# DG 18:3_18:3

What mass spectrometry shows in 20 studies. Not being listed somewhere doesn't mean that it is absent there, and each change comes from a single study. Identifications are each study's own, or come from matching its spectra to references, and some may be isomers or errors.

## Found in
root (Arabidopsis thaliana): 2 studies
shoot (Arabidopsis thaliana): 2 studies
seed (Arabidopsis thaliana): 1 study
whole plant (Arabidopsis thaliana): 1 study
leaf (Arabidopsis thaliana): 1 study
leaf (Arabidopsis thaliana with Pseudomonas syringae): 1 study
leaf (Camellia sinensis): 1 study
inflorescence (Cannabis sativa): 1 study
leaf (Chimonobambusa quadrangularis): 1 study
cultured cells (Emiliania huxleyi): 1 study
cultured cells (Emiliania huxleyi with Emiliania huxleyi virus): 1 study
tuber (Gastrodia elata with Heyndrickxia coagulans): 1 study
feces (Homo sapiens): 1 study
root (Medicago sativa): 1 study
seed (Medicago truncatula): 1 study
liver (Mus musculus): 1 study
visceral white adipose tissue (Mus musculus): 1 study
pod (Phaseolus vulgaris): 1 study
larva (Thitarodes xiaojinensis): 1 study
larva (Thitarodes xiaojinensis with Ophiocordyceps sinensis): 1 study
seed (Vicia faba): 1 study
leaf (Zea mays): 1 study
pasture forage (microbial community): 1 study

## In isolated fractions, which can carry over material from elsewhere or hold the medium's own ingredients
fruit, extracellular vesicles (Hippophae rhamnoides): 1 study

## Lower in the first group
virulent Psm ES4326 vs mock infiltration (48 h), local leaves, in infiltrated local rosette leaves of 4-5-week-old Arabidopsis thaliana Col-0 plants: 7.2-fold (n=6)
high-fat diet vs standard diet, wild type, in liver of adult male C57BL/6J mice: 9.4-fold (n=5)
high-fat diet vs standard diet, NQO1 transgenic, in liver of adult male C57BL/6J mice: 7-fold (n=5)
5 d rewatering after drought vs drought, cultivar Ganon 3, in roots of alfalfa (Medicago sativa) seedlings: 1.8-fold (n=6)
45 vs 30 days after anthesis, grain cultivar QiDou No.2, in developing seeds of Vicia faba: 2.5-fold (n=6)